## Serum metabolome of CLN3 exon 7–8 deletion versus wild-type Yucatan minipigs at 36 months

CLN3 disease, a form of juvenile Batten disease, is a childhood lysosomal storage disorder caused by loss of CLN3, a lysosomal membrane protein. This minipig model carries the deletion of exons 7 and 8 that is most common in patients, and by 36 months the animals are at a late stage of disease. Blood serum from transgenic and wild-type animals of both sexes, drawn from the heart, was profiled by untargeted LC-MS/MS metabolomics.

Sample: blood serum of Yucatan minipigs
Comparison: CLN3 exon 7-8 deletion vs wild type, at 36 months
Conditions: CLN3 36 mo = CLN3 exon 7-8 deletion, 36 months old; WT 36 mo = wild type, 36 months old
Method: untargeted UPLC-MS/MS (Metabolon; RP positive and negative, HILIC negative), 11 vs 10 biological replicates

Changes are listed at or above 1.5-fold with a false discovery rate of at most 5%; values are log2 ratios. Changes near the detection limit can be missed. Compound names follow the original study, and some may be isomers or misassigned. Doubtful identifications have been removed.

Of 710 compounds tested, 2 were higher and none lower in “CLN3 36 mo” than in “WT 36 mo”.

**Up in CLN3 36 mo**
compound	log2 fold change
Glycerophosphoinositol (tentative)	+1.8
Glycerophosphoethanolamine	+0.9

Glycerophosphoinositol and glycerophosphoethanolamine are glycerophosphodiesters, the water-soluble glycerol–headgroup units left when both fatty acids are removed from a phospholipid. Their rise is seen in CLN3 animals at every age sampled and not in age-matched wild-type animals, so it is not specific to late disease. The glycerophosphoinositol assignment is tentative.